Metabolites in Pseudomonas umsongensis CR14 cells grown with cadmium (LC-MS, negative ion mode)

Pseudomonas umsongensis CR14 is a cadmium-resistant soil bacterium that makes pyoverdine, the fluorescent iron-scavenging siderophore of pseudomonads. Cells were pregrown in LB broth, washed, and transferred to a sodium succinate medium containing 2.0 mg/L cadmium for 20 h. They were then washed, freeze-dried and extracted with acetonitrile–methanol for untargeted LC-MS in negative ion mode.

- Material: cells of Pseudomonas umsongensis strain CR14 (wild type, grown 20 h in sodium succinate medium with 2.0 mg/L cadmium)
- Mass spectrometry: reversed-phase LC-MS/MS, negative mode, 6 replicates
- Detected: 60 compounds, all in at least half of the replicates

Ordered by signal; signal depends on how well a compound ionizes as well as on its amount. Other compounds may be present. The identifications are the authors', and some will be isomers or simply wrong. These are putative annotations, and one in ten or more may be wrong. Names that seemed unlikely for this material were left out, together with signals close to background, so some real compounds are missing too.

- Inosine
- PE 16:0_16:1
- N-Acetylglutamic acid
- PE 16:1_18:1
- UDP-N-acetylglucosamine
- Coenzyme A
- AMP
- UDP-N-acetylmuramic acid
- FAD
- 3'-GMP
- PE 16:1_18:0
- Succinic acid
- dTDP-rhamnose
- cGMP
- cAMP
- PG 16:1_18:1
- Xanthosine
- UMP
- Xanthosine 5'-monophosphate
- Guanosine
- LPE 16:1
- Dephospho-CoA
- Riboflavin
- LPE 16:0
- UDP
- FMN
- ADP
- Fructose 6-phosphate
- NADP+
- GDP
- NAD+
- PE 16:1_16:1
- Aspartic acid
- 3-Phosphoglyceric acid
- Deoxyinosine
- 8-Amino-7-oxononanoic acid
- Acetyl-CoA
- LPE 18:1
- N-Acetylglucosamine 1-phosphate
- 2-Hydroxy-3-methylbutyric acid
- Phosphoenolpyruvic acid
- Glutamic acid
- IMP
- Leu-Asp
- Adenylosuccinic acid
- N2-Acetylornithine
- Phenylalanine
- Tyrosine
- Tryptophan
- Pseudouridine
- 3-Hydroxy-3-methylglutaric acid
- Glutaric acid
- Glycerol 3-phosphate
- Val-Asp
- Phenylpyruvic acid
- Glyceric acid
- Glu-Leu
- dTMP
- Gly-Leu
- gamma-Glu-Leu

The top of the list is typical of a Gram-negative bacterium. Phosphatidylethanolamines with 16:0, 16:1 and 18:1 chains rank high, alongside nucleotides and coenzymes such as AMP, coenzyme A and FAD. Cell-envelope precursors also appear, including UDP-N-acetylglucosamine and UDP-N-acetylmuramic acid for peptidoglycan and dTDP-rhamnose, a common sugar donor for lipopolysaccharide.